**Lipids of human primary triple-negative breast cancer xenograft fragments after nine days on the chick chorioallantoic membrane versus nine days as cultured tissue slices**

Tissue from a human primary triple-negative breast cancer, first grown as a patient-derived xenograft in mice, was either engrafted as fresh fragments onto the chick chorioallantoic membrane or cut into 500 µm slices. The slices were cultured on a shaker in RPMI medium with 10% fetal bovine serum. On the membrane the tumour receives yolk-derived lipids through the embryo's circulation, whereas slices depend on the much lower lipid content of the serum-supplemented medium. Lipids were profiled after nine days in each model by reversed-phase LC-MS in negative ion mode.

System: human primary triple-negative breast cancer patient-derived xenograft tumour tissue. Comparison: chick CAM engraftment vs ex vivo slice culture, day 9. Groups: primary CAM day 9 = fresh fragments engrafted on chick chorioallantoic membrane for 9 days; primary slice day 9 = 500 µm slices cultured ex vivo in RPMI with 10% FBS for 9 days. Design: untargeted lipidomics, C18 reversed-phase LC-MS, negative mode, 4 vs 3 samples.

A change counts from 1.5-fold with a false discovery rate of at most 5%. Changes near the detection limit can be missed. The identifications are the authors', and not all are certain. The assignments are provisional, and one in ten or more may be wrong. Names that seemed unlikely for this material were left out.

Of 141 compounds compared, 20 were higher and 22 lower in “primary CAM day 9” than in “primary slice day 9”.

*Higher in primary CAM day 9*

| molecule | factor | replicates agreeing |
| --- | --- | --- |
| PC O-18:1_18:2 | 9.6-fold | 4/4 |
| PG 18:1_18:1 | 6.9-fold | 4/4 |
| PC O-16:0_16:0 | 4.2-fold | 4/4 |
| PI 18:0_18:1 | 3.7-fold | 4/4 |
| PC O-18:0_20:4 | 3.5-fold | 4/4 |
| PC O-16:0_22:4 | 3.1-fold | 4/4 |
| PC O-18:1_20:4 | 3.1-fold | 4/4 |
| PI 18:0_18:2 | 2.9-fold | 4/4 |
| PC O-16:0_20:4 | 2.8-fold | 4/4 |
| PC O-18:0_18:1 | 2.5-fold | 4/4 |
| CL 18:2_18:2_18:2_18:2 | 2.5-fold | 4/4 |
| LPC O-18:0 | 2.1-fold | 4/4 |
| PC O-16:0_22:6 | 2-fold | 4/4 |
| PC 18:1_18:2 | 1.9-fold | 4/4 |
| PC O-16:0_18:2 | 1.9-fold | 4/4 |
| PG 18:1_18:2 | 1.8-fold | 4/4 |
| PC O-18:1_16:0 | 1.7-fold | 4/4 |
| PI 18:0_22:4 | 1.6-fold | 4/4 |
| LPC O-16:0 | 1.6-fold | 4/4 |
| PE O-18:1_22:4 | 1.6-fold | 4/4 |

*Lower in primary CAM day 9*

| molecule | factor | replicates agreeing |
| --- | --- | --- |
| PI 16:0_20:3 | 3.9-fold | 4/4 |
| PI 16:0_22:6 | 3.5-fold | 4/4 |
| LPC 20:3 | 3.2-fold | 4/4 |
| PG 18:1_22:6 | 3.2-fold | 4/4 |
| PC O-16:1_18:1 | 2.9-fold | 4/4 |
| PC O-18:1_18:1 | 2.8-fold | 4/4 |
| LPC O-18:1 | 2.8-fold | 4/4 |
| Gb3 18:1;O2/16:0 | 2.6-fold | 4/4 |
| PC O-18:1_20:3 | 2.6-fold | 4/4 |
| PC 16:0_16:1 | 2.5-fold | 4/4 |
| PC 16:0_20:3 | 2.3-fold | 4/4 |
| PE 16:0_22:4 | 2.2-fold | 4/4 |
| PE O-18:0_20:4 | 2.1-fold | 4/4 |
| PI 16:0_20:4 | 2-fold | 4/4 |
| PC 18:0_20:3 | 2-fold | 4/4 |
| PC 16:0_17:1 | 1.8-fold | 4/4 |
| PG 18:1_20:4 | 1.8-fold | 4/4 |
| PC 18:1_20:3 | 1.8-fold | 4/4 |
| PE 16:0_20:4 | 1.7-fold | 4/4 |
| PI 18:0_22:6 | 1.6-fold | 4/4 |
| PC 16:1_16:1 | 1.6-fold | 4/4 |
| PC 17:0_20:4 | 1.5-fold | 4/4 |

Half of the lipids that are higher on the chick membrane are ether-linked phosphatidylcholines, such as PC O-18:1_18:2 and PC O-18:0_20:4, together with some PG and PI species. Phosphatidylinositols carrying 20:3, 20:4 or 22:6 chains are lower. The engrafted fragments can include chick membrane tissue and blood, which may contribute to the differences. All replicates derive from a single patient's xenograft line, so they are repeats of one tumour rather than of different patients.